Title: Mesotaenium endlicherianum metabolites at the end of 3 hours of UV-B versus control light

Cells of the streptophyte alga Mesotaenium endlicherianum on solid medium were irradiated with UV-B (peak 311 nm, 1.7–2.9 W/m²) in addition to growth light for 3 hours, the full length of the exposure. They were sampled at that point alongside time-matched cells under growth light only. Extracts were analysed by reversed-phase LC-MS in negative ion mode.

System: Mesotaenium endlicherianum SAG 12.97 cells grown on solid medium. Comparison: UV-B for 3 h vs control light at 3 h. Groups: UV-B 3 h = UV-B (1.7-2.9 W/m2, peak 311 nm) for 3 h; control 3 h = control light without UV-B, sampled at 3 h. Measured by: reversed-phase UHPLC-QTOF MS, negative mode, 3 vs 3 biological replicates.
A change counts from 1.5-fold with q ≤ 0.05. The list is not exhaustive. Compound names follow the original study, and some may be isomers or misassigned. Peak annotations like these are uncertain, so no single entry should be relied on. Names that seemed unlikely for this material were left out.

Of 41 compounds compared, 10 were higher and 9 lower in “UV-B 3 h” than in “control 3 h”.

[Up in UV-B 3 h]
Xanthine: 15×, 3/3 agree; Ketoleucine: 12×, 2/2 agree; Isoleucine: 4.4×, 3/3 agree; 5'-Methylthioadenosine: 2.9×, 3/3 agree; Glycerol 3-phosphate: 2.7×, 3/3 agree; Phenylalanine: 2.7×, 3/3 agree; 3-Methyl-2-oxobutanoic acid: 2.5×, 3/3 agree; Tryptophan: 2.3×, 3/3 agree; Guanosine: 2.3×, 3/3 agree; Uridine: 2.2×, 3/3 agree.

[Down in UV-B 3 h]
NADP+: 3×, 3/3 agree; cis-Aconitic acid: 2.2×, 3/3 agree; Sedoheptulose 7-phosphate: 2.1×, 3/3 agree; FMN: 2.1×, 3/3 agree; Phosphoenolpyruvic acid: 2×, 3/3 agree; Arginine: 2×, 3/3 agree; S-Adenosylhomocysteine: 1.9×, 3/3 agree; AMP: 1.7×, 3/3 agree; 3-Phosphoglyceric acid: 1.7×, 3/3 agree.

Xanthine is strongly raised at the end of exposure, and isoleucine, phenylalanine, tryptophan, guanosine and uridine are also higher. A set of compounds is lower, including NADP+, sedoheptulose 7-phosphate, 3-phosphoglyceric acid, phosphoenolpyruvic acid, cis-aconitic acid, FMN and AMP.